Protein abundance in mature pollen of Arabidopsis thaliana (1 to 333 of 10667)

Mature pollen was bulk-collected by vacuum from open flowers of Arabidopsis thaliana Col-0 plants grown in long days (16 h light) and purified through a series of nylon meshes. Pollen grains carry a coat of lipids and proteins deposited by the tapetum of the anther. Proteins were measured by label-free mass spectrometry and ranked by estimated molar abundance.

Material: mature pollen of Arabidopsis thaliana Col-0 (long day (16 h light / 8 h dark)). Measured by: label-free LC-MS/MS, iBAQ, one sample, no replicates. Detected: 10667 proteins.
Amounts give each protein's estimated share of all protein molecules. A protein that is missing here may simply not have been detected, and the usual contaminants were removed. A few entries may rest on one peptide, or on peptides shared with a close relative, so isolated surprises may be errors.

1. At3g14040 – AT3G14040 protein — 1.1%
2. GLP8 – Germin-like protein subfamily 2 member 3 — 0.9%
3. At3g28980 – Mediator of RNA polymerase II transcription subunit-like protein, putative (DUF1216) — 0.87%
4. At5g07560 – (thale cress) hypothetical protein — 0.87%
5. PPME1 – Pectinesterase PPME1 — 0.82%
6. At1g29140 – Uncharacterized protein At1g29140 — 0.75%
7. At3g28830 – Uncharacterized protein At3g28830 — 0.63%
8. BCB – Blue copper protein — 0.61%
9. At3g13390 – (thale cress) hypothetical protein — 0.6%
10. METK3 – S-adenosylmethionine synthase 3 — 0.6%
11. At5g61720 – DUF1216 domain-containing protein — 0.54%
12. MS1 – 5-methyltetrahydropteroyltriglutamate--homocysteine methyltransferase 1 — 0.54%
13. CYP18-3 – Peptidyl-prolyl cis-trans isomerase CYP18-3 — 0.47%
14. APX1 – L-ascorbate peroxidase 1, cytosolic — 0.47%
15. At1g66850 – Bifunctional inhibitor/plant lipid transfer protein/seed storage helical domain-containing protein — 0.46%
16. At1g52680 – F6D8.10 — 0.44%
17. SAHH1 – Adenosylhomocysteinase 1 — 0.43%
18. At3g28780 – DUF1216 domain-containing protein — 0.42%
19. PRF5 – Profilin-5 — 0.42%
20. At3g63095 – Tetratricopeptide repeat (TPR)-like superfamily protein — 0.41%
21. GAPC1 – Glyceraldehyde-3-phosphate dehydrogenase GAPC1, cytosolic — 0.41%
22. PRF4 – Profilin-4 — 0.4%
23. At5g08690 – ATP synthase subunit beta-2, mitochondrial — 0.39%
24. At3g28790 – DUF1216 domain-containing protein — 0.39%
25. RPS17B – Small ribosomal subunit protein eS17y — 0.38%
26. A1 — 0.36%
27. RPS8A – Small ribosomal subunit protein eS8z — 0.35%
28. BIP2 – Heat shock 70 kDa protein BIP2 — 0.35%
29. RGP2 – UDP-arabinopyranose mutase 2 — 0.33%
30. LTPG3 – Non-specific lipid transfer protein GPI-anchored 3 — 0.33%
31. ADK1 – Adenosine kinase 1 — 0.33%
32. RPL23AB – Large ribosomal subunit protein uL23y — 0.33%
33. GLOX1 – Aldehyde oxidase GLOX1 — 0.33%
34. At1g47980 – Desiccation-like protein — 0.32%
35. ACT7 – Actin-7 — 0.32%
36. GRXC2 – Glutaredoxin-C2 — 0.32%
37. APPB1 — 0.31%
38. At3g28840 – DUF1216 domain-containing protein — 0.31%
39. At5g09550 – Guanosine nucleotide diphosphate dissociation inhibitor At5g09550 — 0.31%
40. PDIL1-1 – Protein disulfide isomerase-like 1-1 — 0.29%
41. At5g07520 – Pollen coat oleosin-glycine rich protein — 0.29%
42. At5g19580 – Uncharacterized protein — 0.28%
43. ACT1 — 0.28%
44. At1g53240 – Malate dehydrogenase 1, mitochondrial — 0.28%
45. RPL5A – Large ribosomal subunit protein uL18z — 0.28%
46. RPL6B – Large ribosomal subunit protein eL6y — 0.27%
47. PED1 – 3-ketoacyl-CoA thiolase 2, peroxisomal — 0.27%
48. RPS20A – Small ribosomal subunit protein uS10z/uS10x — 0.26%
49. RPL18C – Large ribosomal subunit protein eL18x — 0.26%
50. RPL7AB – Large ribosomal subunit protein eL8y — 0.26%
51. RPL26A – Large ribosomal subunit protein uL24z — 0.26%
52. ENO2 – Bifunctional enolase 2/transcriptional activator — 0.26%
53. At4g10260 – Probable fructokinase-5 — 0.25%
54. sks12 — 0.25%
55. VGDH2 – Probable pectinesterase/pectinesterase inhibitor VGDH2 — 0.25%
56. AHA6 – ATPase 6, plasma membrane-type — 0.25%
57. SHM4 – Serine hydroxymethyltransferase 4 — 0.24%
58. HSP70-1 – Heat shock 70 kDa protein 1 — 0.24%
59. CRT2 – Calreticulin-2 — 0.24%
60. RPL14B – Large ribosomal subunit protein eL14y — 0.24%
61. GLN1-3 – Glutamine synthetase cytosolic isozyme 1-3 — 0.24%
62. RPL8C – Large ribosomal subunit protein uL2x — 0.24%
63. XYLA – Xylose isomerase — 0.23%
64. UNE15 — 0.23%
65. RPS13B – Small ribosomal subunit protein uS15y — 0.23%
66. At3g28810 – DUF1216 domain-containing protein — 0.23%
67. At3g62290 – AT3G62290 protein — 0.23%
68. At2g07698 – ATP synthase subunit alpha, mitochondrial — 0.23%
69. CICDH – Cytosolic isocitrate dehydrogenase [NADP] — 0.23%
70. PPA2 – Soluble inorganic pyrophosphatase 2 — 0.22%
71. PME5 – Pectinesterase 5 — 0.21%
72. RPS9B – Small ribosomal subunit protein uS4z — 0.21%
73. LOS1 – Elongation factor 2 — 0.21%
74. RPS6B – Small ribosomal subunit protein eS6y — 0.21%
75. AT5G15140 — 0.21%
76. FBA8 – Fructose-bisphosphate aldolase 8, cytosolic — 0.21%
77. ACA3 – Alpha carbonic anhydrase 3 — 0.2%
78. RPS26B – Small ribosomal subunit protein eS26z — 0.2%
79. RPL9B – Large ribosomal subunit protein uL6z/uL6y — 0.2%
80. RPS5A – Small ribosomal subunit protein uS7z — 0.2%
81. VDAC3 – Mitochondrial outer membrane protein porin 3 — 0.2%
82. SPH15 – S-protein homolog 15 — 0.2%
83. UGD2 – UDP-glucose 6-dehydrogenase 2 — 0.2%
84. At3g01250 – At3g01250 — 0.2%
85. RALFL17 – Protein RALF-like 17 — 0.19%
86. RPL7B – Large ribosomal subunit protein uL30y — 0.19%
87. RPS24B – Small ribosomal subunit protein eS24y — 0.19%
88. RPP2E – Large ribosomal subunit protein P2v — 0.19%
89. PDIL2-1 – Protein disulfide-isomerase like 2-1 — 0.19%
90. At2g19000 – At2g19000 — 0.19%
91. RPS4B – Small ribosomal subunit protein eS4y — 0.19%
92. TCTP1 – Translationally-controlled tumor protein 1 — 0.18%
93. At5g19510 – Elongation factor 1-beta 2 — 0.18%
94. RPSaA – Small ribosomal subunit protein uS2z — 0.18%
95. TUBA4 — 0.18%
96. At3g07830 – PGA3 — 0.18%
97. CWINV2 – Beta-fructofuranosidase, insoluble isoenzyme CWINV2 — 0.18%
98. AAC1 – ADP,ATP carrier protein 1, mitochondrial — 0.18%
99. VDAC1 – Mitochondrial outer membrane protein porin 1 — 0.18%
100. RPL17B – Large ribosomal subunit protein uL22y — 0.18%
101. ASP1 – Aspartate aminotransferase, mitochondrial — 0.18%
102. RPL27AB – Large ribosomal subunit protein uL15y — 0.17%
103. BGAL13 – Beta-galactosidase 13 — 0.17%
104. PCK2 – Phosphoenolpyruvate carboxykinase (ATP) 2 — 0.17%
105. MS2 – 5-methyltetrahydropteroyltriglutamate--homocysteine methyltransferase 2 — 0.17%
106. At4g18596 – Pollen-specific protein-like At4g18596 — 0.17%
107. RPL23A – Large ribosomal subunit protein uL14x/uL14z/uL14y — 0.17%
108. RPP0B – Large ribosomal subunit protein uL10y — 0.17%
109. CNX1 – Calnexin homolog 1 — 0.17%
110. RPS18A – Small ribosomal subunit protein uS13z/uS13y/uS13x — 0.17%
111. CTIMC – Triosephosphate isomerase, cytosolic — 0.17%
112. CYP18-4 – Peptidyl-prolyl cis-trans isomerase CYP18-4 — 0.17%
113. PME49 – Probable pectinesterase 49 — 0.16%
114. At5g26717 – Membrane lipoprotein — 0.16%
115. ASP3 – Aspartate aminotransferase 3, chloroplastic — 0.16%
116. PPA3 – Soluble inorganic pyrophosphatase 3 — 0.16%
117. RGP1 – UDP-arabinopyranose mutase 1 — 0.16%
118. At1g23190 – Probable phosphoglucomutase, cytoplasmic 1 — 0.16%
119. RPL11B – Large ribosomal subunit protein uL5y/uL5x/uL5w — 0.16%
120. RPL28A – Large ribosomal subunit protein eL28z — 0.16%
121. MPPbeta – Probable mitochondrial-processing peptidase subunit beta, mitochondrial — 0.16%
122. PRXIIF – Peroxiredoxin-2F, mitochondrial — 0.16%
123. UMK3 – UMP-CMP kinase 3 — 0.16%
124. At4g02250 – Plant invertase/pectin methylesterase inhibitor superfamily protein — 0.16%
125. GLPK – Glycerol kinase — 0.16%
126. RUB1 – Ubiquitin-NEDD8-like protein RUB1 — 0.15%
127. CYP19-1 – Peptidyl-prolyl cis-trans isomerase CYP19-1 — 0.15%
128. AT5G48140 — 0.15%
129. FBA4 – Fructose-bisphosphate aldolase 4, cytosolic — 0.15%
130. RPL4D – Large ribosomal subunit protein uL4y — 0.15%
131. LTP11 – Non-specific lipid-transfer protein 11 — 0.15%
132. At1g11770 – Berberine bridge enzyme-like 2 — 0.15%
133. RPS14C – Small ribosomal subunit protein uS11x — 0.15%
134. RPL32A – Large ribosomal subunit protein eL32z — 0.15%
135. At4g13230 – Uncharacterized protein At4g13230 — 0.15%
136. SAHH2 – Adenosylhomocysteinase 2 — 0.15%
137. RPS10C – Small ribosomal subunit protein eS10x — 0.14%
138. PGA3 – Exopolygalacturonase clone GBGE184 — 0.14%
139. RPL13B – Large ribosomal subunit protein eL13z — 0.14%
140. ATOZI1 — 0.14%
141. PRF1 – Profilin-1 — 0.14%
142. RPL30C – Large ribosomal subunit protein eL30x — 0.14%
143. HXK1 – Hexokinase-1 — 0.14%
144. PXG7 – Probable peroxygenase 7 — 0.14%
145. GRF12 – 14-3-3-like protein GF14 iota — 0.14%
146. MPPalpha1 – Probable mitochondrial-processing peptidase subunit alpha-1, mitochondrial — 0.14%
147. At1g28306 – S-protein homolog — 0.14%
148. At2g21870 – Probable ATP synthase 24 kDa subunit, mitochondrial — 0.14%
149. GLX1 – Lactoylglutathione lyase GLX1 — 0.14%
150. ELF5A-2 – Eukaryotic translation initiation factor 5A-2 — 0.13%
151. ARP1 – Large ribosomal subunit protein uL3z — 0.13%
152. PLDALPHA2 – Phospholipase D alpha 2 — 0.13%
153. CYTC-1 – Cytochrome c-1 — 0.13%
154. RHM2 – Trifunctional UDP-glucose 4,6-dehydratase/UDP-4-keto-6-deoxy-D-glucose 3,5-epimerase/UDP-4-keto-L-rhamnose-reductase RHM2 — 0.13%
155. At3g17940 – Aldose 1-epimerase — 0.13%
156. At1g63060 – Uncharacterized protein — 0.13%
157. VDAC2 – Mitochondrial outer membrane protein porin 2 — 0.13%
158. FKBP12 – Peptidyl-prolyl cis-trans isomerase FKBP12 — 0.13%
159. RPS3B – Small ribosomal subunit protein uS3y — 0.13%
160. RPL15A – Large ribosomal subunit protein eL15z — 0.13%
161. MDH1 – Malate dehydrogenase 1, cytoplasmic — 0.13%
162. ACT4 – Actin-4 — 0.13%
163. RPL36C – Large ribosomal subunit protein eL36x — 0.13%
164. At2g28680 – Cupin type-1 domain-containing protein — 0.13%
165. GSTF8 – Glutathione S-transferase F8, chloroplastic — 0.13%
166. At2g47050 – Invertase/pectin methylesterase inhibitor family protein — 0.13%
167. At5g52840 – Probable NADH dehydrogenase [ubiquinone] 1 alpha subcomplex subunit 5, mitochondrial — 0.13%
168. GPX6 – Probable phospholipid hydroperoxide glutathione peroxidase 6, mitochondrial — 0.13%
169. GAD5 – Glutamate decarboxylase 5 — 0.13%
170. At4g02140 – At4g02140 — 0.12%
171. VHA-B1 – V-type proton ATPase subunit B1 — 0.12%
172. GRF4 – 14-3-3-like protein GF14 phi — 0.12%
173. At1g76965 – Uncharacterized protein — 0.12%
174. At5g26692 – Membrane lipoprotein — 0.12%
175. CRRSP48 — 0.12%
176. MPT3 – Mitochondrial phosphate carrier protein 3, mitochondrial — 0.12%
177. SDH1-1 – Succinate dehydrogenase [ubiquinone] flavoprotein subunit 1, mitochondrial — 0.12%
178. PGM2 – Probable 2,3-bisphosphoglycerate-independent phosphoglycerate mutase 2 — 0.12%
179. At1g30230 – Elongation factor 1-delta 1 — 0.12%
180. SBT4.15 – Subtilisin-like protease SBT4.15 — 0.12%
181. RPL18AB – Large ribosomal subunit protein eL20y — 0.12%
182. At1g57720 – Probable elongation factor 1-gamma 2 — 0.12%
183. VHA-c3 — 0.12%
184. TUBB3 — 0.12%
185. ANN1 – Annexin D1 — 0.12%
186. At3g52300 – ATP synthase subunit d, mitochondrial — 0.12%
187. At1g15415 – F9L1.37 — 0.12%
188. At4g25900 – glucose-6-phosphate 1-epimerase — 0.12%
189. At1g30350 – Probable pectate lyase 4 — 0.12%
190. At2g31390 – Probable fructokinase-1 — 0.12%
191. VHA-A – V-type proton ATPase catalytic subunit A — 0.12%
192. CYP19-3 – Peptidyl-prolyl cis-trans isomerase CYP19-3 — 0.12%
193. PGK3 – Phosphoglycerate kinase 3, cytosolic — 0.12%
194. RPS15AA – Small ribosomal subunit protein uS8z/uS8w — 0.12%
195. RPL10C – Large ribosomal subunit protein uL16x — 0.12%
196. At2g31425 – Plant invertase/pectin methylesterase inhibitor superfamily protein — 0.11%
197. RGP5 – Probable UDP-arabinopyranose mutase 5 — 0.11%
198. CYP19-2 – Peptidyl-prolyl cis-trans isomerase CYP19-2 — 0.11%
199. IAR4 – Pyruvate dehydrogenase E1 component subunit alpha-2, mitochondrial — 0.11%
200. VHA-E2 – V-type proton ATPase subunit E2 — 0.11%
201. RPS7C – Small ribosomal subunit protein eS7x — 0.11%
202. STP9 – Sugar transport protein 9 — 0.11%
203. ACO3 – Aconitate hydratase 3, mitochondrial — 0.11%
204. EXL6 – GDSL esterase/lipase EXL6 — 0.11%
205. RPL10AA – Large ribosomal subunit protein uL1z — 0.11%
206. MDAR1 – Monodehydroascorbate reductase 1, peroxisomal — 0.11%
207. HSP90-7 – Endoplasmin homolog — 0.11%
208. GLN1-5 – Glutamine synthetase cytosolic isozyme 1-5 — 0.11%
209. ALDH2B7 – Aldehyde dehydrogenase family 2 member B7, mitochondrial — 0.11%
210. At2g20420 – Succinate--CoA ligase [ADP-forming] subunit beta, mitochondrial — 0.11%
211. At5g15110 – Probable pectate lyase 19 — 0.11%
212. RPS3AB – Small ribosomal subunit protein eS1y — 0.11%
213. EIF4A1 – Eukaryotic initiation factor 4A-1 — 0.11%
214. RPL35A – Large ribosomal subunit protein uL29z — 0.11%
215. UGD3 – UDP-glucose 6-dehydrogenase 3 — 0.11%
216. RPL27B – Large ribosomal subunit protein eL27y — 0.11%
217. RPS15C – Small ribosomal subunit protein uS19y — 0.11%
218. RPS25B – Small ribosomal subunit protein eS25y — 0.11%
219. At3g59480 – Probable fructokinase-4 — 0.11%
220. CSY2 – Citrate synthase 2, peroxisomal — 0.11%
221. RPS27AB – Ubiquitin-ribosomal protein eS31y fusion protein — 0.11%
222. FKBP15-1 – Peptidyl-prolyl cis-trans isomerase FKBP15-1 — 0.11%
223. At2g21160 – Translocon-associated protein subunit alpha — 0.11%
224. COX6B-1 – Cytochrome c oxidase subunit 6b-1 — 0.1%
225. At1g04290 – (thale cress) hypothetical protein — 0.1%
226. PDX13 – Pyridoxal 5'-phosphate synthase subunit PDX1.3 — 0.1%
227. AHA1 – ATPase 1, plasma membrane-type — 0.1%
228. PPDK – Pyruvate, phosphate dikinase 1, chloroplastic — 0.1%
229. RPS2C – Small ribosomal subunit protein uS5x — 0.1%
230. RPS16A – Small ribosomal subunit protein uS9z — 0.1%
231. CSD1 – Superoxide dismutase [Cu-Zn] 1 — 0.1%
232. LCR17 – Defensin-like protein 151 — 0.1%
233. RPP2C – Large ribosomal subunit protein P2x — 0.1%
234. RPS28A – Small ribosomal subunit protein eS28z/eS28y — 0.1%
235. FKBP15-2 – Peptidyl-prolyl cis-trans isomerase FKBP15-2 — 0.1%
236. At3g07230 – Wound-induced basic protein — 0.1%
237. PGD2 – 6-phosphogluconate dehydrogenase, decarboxylating 2 — 0.099%
238. ADF7 – Actin-depolymerizing factor 7 — 0.099%
239. RPS11A – Small ribosomal subunit protein uS17z — 0.098%
240. RPL38A – Large ribosomal subunit protein eL38z/eL38y — 0.098%
241. SSL11 – Protein STRICTOSIDINE SYNTHASE-LIKE 11 — 0.098%
242. CPN10 – 10 kDa chaperonin, mitochondrial — 0.098%
243. At2g04115 – S-protein homolog — 0.098%
244. AT3G10460 — 0.098%
245. SPP2 – Probable sucrose-phosphatase 2 — 0.097%
246. MFP2 – Peroxisomal fatty acid beta-oxidation multifunctional protein MFP2 — 0.097%
247. GDH2 – Glutamate dehydrogenase 2 — 0.096%
248. RPL19A – Large ribosomal subunit protein eL19x — 0.096%
249. At3g51070 – Probable methyltransferase PMT27 — 0.095%
250. RAN1 – GTP-binding nuclear protein Ran-1 — 0.095%
251. CAT1 – Catalase-1 — 0.094%
252. QCR6-1 – Cytochrome b-c1 complex subunit 6-1, mitochondrial — 0.094%
253. GASA10 – Gibberellin-regulated protein 10 — 0.094%
254. UXS2 – UDP-glucuronic acid decarboxylase 2 — 0.093%
255. ESFL9 – EMBRYO SURROUNDING FACTOR 1-like protein 9 — 0.093%
256. UCRY – Cytochrome b-c1 complex subunit 10, mitochondrial — 0.092%
257. RPL21A – Large ribosomal subunit protein eL21z/eL21y — 0.092%
258. At3g22845 – Transmembrane emp24 domain-containing protein p24beta3 — 0.091%
259. PER41 – Peroxidase 41 — 0.091%
260. UGP1 – UTP--glucose-1-phosphate uridylyltransferase 1 — 0.091%
261. GDPDL6 – Glycerophosphodiester phosphodiesterase GDPDL6 — 0.09%
262. BCA3 – Beta carbonic anhydrase 3 — 0.09%
263. PDH2 – Pyruvate dehydrogenase E1 component subunit beta-1, mitochondrial — 0.09%
264. NRS/ER – Bifunctional dTDP-4-dehydrorhamnose 3,5-epimerase/dTDP-4-dehydrorhamnose reductase — 0.089%
265. CYC1-1 – Cytochrome c1 1, heme protein, mitochondrial — 0.089%
266. SCRL25 – Putative defensin-like protein 231 — 0.089%
267. ASP2 – Aspartate aminotransferase, cytoplasmic isozyme 1 — 0.089%
268. POP2 – Gamma-aminobutyrate transaminase POP2, mitochondrial — 0.088%
269. PLAT2 – PLAT domain-containing protein 2 — 0.087%
270. At5g47030 – ATP synthase subunit delta', mitochondrial — 0.087%
271. STP6 – Sugar transport protein 6 — 0.087%
272. UGP2 – UTP--glucose-1-phosphate uridylyltransferase 2 — 0.087%
273. At3g18570 – Oleosin family protein — 0.085%
274. PME67 – Probable pectinesterase 67 — 0.085%
275. UXS3 – UDP-glucuronic acid decarboxylase 3 — 0.085%
276. At3g24170 – Glutathione reductase, cytosolic — 0.084%
277. RPS23B – Small ribosomal subunit protein uS12y — 0.084%
278. RPL12B – Large ribosomal subunit protein uL11y — 0.083%
279. GAMMACA2 – Gamma carbonic anhydrase 2, mitochondrial — 0.083%
280. At4g00585 – Transmembrane protein — 0.083%
281. At2g47340 – Pectinesterase inhibitor domain-containing protein — 0.083%
282. At3g43860 – Endoglucanase 16 — 0.082%
283. At1g26320 – Zinc-binding dehydrogenase family protein — 0.082%
284. CRT1 – Calreticulin-1 — 0.082%
285. RPS14A – Small ribosomal subunit protein uS11z — 0.081%
286. RPS30A – Small ribosomal subunit protein eS30z/eS30y/eS30x — 0.081%
287. ACX1 – Peroxisomal acyl-coenzyme A oxidase 1 — 0.081%
288. UCR1-1 – Cytochrome b-c1 complex subunit Rieske-1, mitochondrial — 0.081%
289. RPS19A – Small ribosomal subunit protein eS19z — 0.081%
290. LCR31 – Defensin-like protein 153 — 0.081%
291. RGP4 – Probable UDP-arabinopyranose mutase 4 — 0.08%
292. P23-1 – Co-chaperone protein p23-1 — 0.08%
293. SCRL23 – Defensin-like protein 232 — 0.08%
294. SDH2-1 – Succinate dehydrogenase [ubiquinone] iron-sulfur subunit 1, mitochondrial — 0.08%
295. ALDH12A1 – Delta-1-pyrroline-5-carboxylate dehydrogenase 12A1, mitochondrial — 0.08%
296. RPP3B – Large ribosomal subunit protein P3y — 0.08%
297. HSP90-2 – Heat shock protein 90-2 — 0.08%
298. DTC – Mitochondrial dicarboxylate/tricarboxylate transporter DTC — 0.079%
299. LCR5 – Defensin-like protein 149 — 0.079%
300. INT4 – Inositol transporter 4 — 0.079%
301. ACO1 – Aconitate hydratase 1 — 0.079%
302. At1g28305 – S-protein homolog — 0.079%
303. At5g08530 – NADH dehydrogenase [ubiquinone] flavoprotein 1, mitochondrial — 0.078%
304. At2g25890 – Oleosin — 0.078%
305. MSD1 – Superoxide dismutase [Mn] 1, mitochondrial — 0.078%
306. GDI2 – Guanosine nucleotide diphosphate dissociation inhibitor 2 — 0.078%
307. MTHFR1 – Methylenetetrahydrofolate reductase (NADH) 1 — 0.078%
308. CDC48A – Cell division control protein 48 homolog A — 0.077%
309. SDH6 – Succinate dehydrogenase subunit 6, mitochondrial — 0.077%
310. CPN60 – Chaperonin CPN60, mitochondrial — 0.077%
311. At5g05010 – Coatomer subunit delta — 0.076%
312. TMN9 – Transmembrane 9 superfamily member 9 — 0.076%
313. ACA7 – Putative calcium-transporting ATPase 7, plasma membrane-type — 0.076%
314. ALDH5F1 – Succinate-semialdehyde dehydrogenase, mitochondrial — 0.076%
315. AT1G70770 — 0.076%
316. LPD1 – Dihydrolipoyl dehydrogenase 1, mitochondrial — 0.075%
317. GRF2 – 14-3-3-like protein GF14 omega — 0.075%
318. At3g59455 – Bifunctional inhibitor/lipid-transfer protein/seed storage 2S albumin superfamily protein — 0.074%
319. At5g60615 – Putative defensin-like protein 274 — 0.074%
320. At5g07600 – Pollen coat oleosin-glycine rich protein — 0.074%
321. At4g30010 – AT4g30010/F6G3_40 — 0.074%
322. EXO70C2 – Exocyst complex component EXO70C2 — 0.074%
323. RTNLB1 – Reticulon-like protein B1 — 0.073%
324. PME43 – Putative pectinesterase/pectinesterase inhibitor 43 — 0.073%
325. RPL36A – Large ribosomal subunit protein eL36z — 0.072%
326. LCR25 – Defensin-like protein 159 — 0.071%
327. At3g15280 – (thale cress) hypothetical protein — 0.071%
328. UBC10 – Ubiquitin-conjugating enzyme E2 10 — 0.071%
329. At3g28770 – Transmembrane protein, putative (DUF1216) — 0.071%
330. RPP1B – Large ribosomal subunit protein P1z — 0.069%
331. FLA3 – Fasciclin-like arabinogalactan protein 3 — 0.069%
332. SCP2 – Sterol carrier protein 2 — 0.069%
333. At3g04620 – (thale cress) hypothetical protein — 0.069%

Several DUF1216 domain proteins and a pollen coat oleosin-glycine rich protein rank high; the latter is a pollen coat component made by the tapetum. The pollen pectin methylesterase PPME1 and profilins PRF4 and PRF5, which support pollen tube growth, are also prominent.